Ethyl glucuronide

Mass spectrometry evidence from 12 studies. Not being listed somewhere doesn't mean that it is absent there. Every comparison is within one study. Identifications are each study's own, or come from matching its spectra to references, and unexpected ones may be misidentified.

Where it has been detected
  blood serum (Homo sapiens)	3 studies
  blood plasma (Homo sapiens)	3 studies
  urine (Homo sapiens)	2 studies
  liver (Mus musculus)	2 studies

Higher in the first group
  serum of mice | ethanol-fed (alcoholic liver injury) vs control diet, both gavaged with PBS | 26× (n=5)
  duodenal contents of male C57BL/6 mice | 30% alcohol (8 weeks) vs no alcohol | 27× (n=6)
  ileal contents of male C57BL/6 mice | 30% alcohol (8 weeks) vs no alcohol | 20× (n=6)

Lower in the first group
  serum of mice | mung bean ethanol extract vs PBS gavage, both on 5% ethanol diet | 5.2× (n=5)